**Ethyl sulfate**

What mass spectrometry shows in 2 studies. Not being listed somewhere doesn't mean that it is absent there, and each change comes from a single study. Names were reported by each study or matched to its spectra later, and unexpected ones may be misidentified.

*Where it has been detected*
* blood serum (Mus musculus): 1 study
* liver (Mus musculus): 1 study

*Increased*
* ethanol-fed (alcoholic liver injury) vs control diet, both gavaged with PBS [serum of mice]: 5200x (n=5)

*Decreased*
* mung bean ethanol extract vs PBS gavage, both on 5% ethanol diet [serum of mice]: 13x (n=5)